**Metabolites detected in mouse liver by positive-mode reversed-phase LC-MS**

Livers of ICR mice were profiled by untargeted reversed-phase LC-MS in positive ion mode. Half the mice were given an ethanol extract of Emilia sonchifolia orally each day for 14 days, and the rest received phosphate-buffered saline. Emilia sonchifolia is a medicinal herb containing pyrrolizidine alkaloids and has been linked to liver toxicity. The names are reported for both groups together.

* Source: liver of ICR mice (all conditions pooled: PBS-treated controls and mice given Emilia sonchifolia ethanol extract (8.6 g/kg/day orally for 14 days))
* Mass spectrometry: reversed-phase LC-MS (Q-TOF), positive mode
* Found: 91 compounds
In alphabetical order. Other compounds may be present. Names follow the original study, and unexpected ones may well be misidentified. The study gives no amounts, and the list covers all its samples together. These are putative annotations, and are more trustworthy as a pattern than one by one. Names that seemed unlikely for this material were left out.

* 1-Methyladenosine
* 5'-Methylthioadenosine
* 5-Hydroxyindoleacetic acid
* Adipoylcarnitine
* ADMA
* Ala-Ile
* Aspartic acid
* Betaine
* Biotin
* BMP 22:6_22:6
* CAR 16:0
* CAR 20:4
* CAR 22:6
* CAR 3:0
* CAR 4:0
* CAR 5:0
* Carnitine
* Cer 18:1;O2/16:0
* Choline
* Corticosterone
* Creatine
* Cys-Gly
* Cysteine-glutathione disulfide
* Cytidine
* DG 18:1_22:6
* DG 36:2
* DG 36:3
* Ergothioneine
* FA 20:2
* FA 20:4
* Glucose 6-phosphate
* Glutamic acid
* Glutathione
* Glycerophosphocholine
* Hypoxanthine
* Ile-Ser
* Isoleucine
* Kynurenine
* Leu-Arg
* Leu-Glu
* LPC 17:0
* LPC 18:0
* LPC 18:1
* LPC 20:4
* LPC 20:5
* LPC 22:4
* LPC 22:5
* LPC 22:6
* LPC O-18:1
* LPE 16:0
* LPE 20:3
* LPE 20:4
* LPE 22:6
* Lys-Ile
* Methionine
* MG 18:1
* MG 18:2
* Nicotinamide
* Ornithine
* Palmitoylethanolamide
* Pantothenic acid
* PC 16:1_20:4
* PE 16:0_18:2
* PE 18:1_20:4
* PE 18:1_22:5
* PE 18:2_18:2
* Phe-Lys
* Phe-Pro
* Phe-Trp
* Phenylalanine
* Phosphocholine
* Pro-Val
* Proline
* Pyroglutamic acid
* Riboflavin
* S-Adenosylhomocysteine
* S-Adenosylmethionine
* Saccharopine
* Serotonin
* SM 34:2;O2
* SM 36:1;O2
* Taurocholic acid
* TG 16:0_16:1_18:1
* Trp-Pro
* Tryptophan
* Tyr-Pro
* Tyrosine
* Uracil
* Val-Asp
* Val-His
* Val-Pro

Carnitine and a series of short- and long-chain acylcarnitines appear, reflecting fatty acid oxidation in liver. Other names include glutathione, S-adenosylmethionine and S-adenosylhomocysteine of methyl and thiol metabolism, and taurocholic acid among the bile acids. Corticosterone, the main glucocorticoid of rodents, is also detected. Half of the animals received a hepatotoxic dose of the extract.